**Tyr-His**

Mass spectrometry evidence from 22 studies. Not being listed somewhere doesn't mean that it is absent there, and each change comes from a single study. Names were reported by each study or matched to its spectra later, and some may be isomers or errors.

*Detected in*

  feces (Mus musculus) | 3 studies
  intestinal contents (Larimichthys crocea) | 2 studies
  salivary gland (Aedes aegypti) | 1 study
  fruiting body (Auricularia heimuer) | 1 study
  intestinal contents (Cyprinus carpio) | 1 study
  liver (Eleutheronema tetradactylum) | 1 study
  cecal contents (Gallus gallus) | 1 study
  jejunal contents (Gallus gallus) | 1 study
  stomach (Homo sapiens) | 1 study
  diabetic foot ulcer (Homo sapiens with Staphylococcus aureus) | 1 study
  feces (Mus musculus with Rhizopus microsporus) | 1 study
  colon contents (Mus musculus) | 1 study
  rhizome (Paris fargesii) | 1 study
  rhizome (Paris forrestii) | 1 study
  rhizome (Paris polyphylla) | 1 study
  rhizome (Paris polyphylla var. yunnanensis) | 1 study
  anther (Triticum aestivum with Fusarium graminearum) | 1 study

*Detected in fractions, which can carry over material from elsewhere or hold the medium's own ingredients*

  cell suspension culture, soluble fraction (Arabidopsis thaliana) | 1 study
  cultured cells, culture medium (Enterococcus faecium) | 1 study
  cultured cells, outer membrane vesicles (Lactococcus lactis) | 1 study
  cultured cells, culture medium (Limosilactobacillus fermentum) | 1 study
  root, root exudates (Musa acuminata) | 1 study

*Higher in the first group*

  anthers of Triticum aestivum plants at flowering; Fusarium graminearum co-culture 24 h vs 0 h: 5.7× (n=3)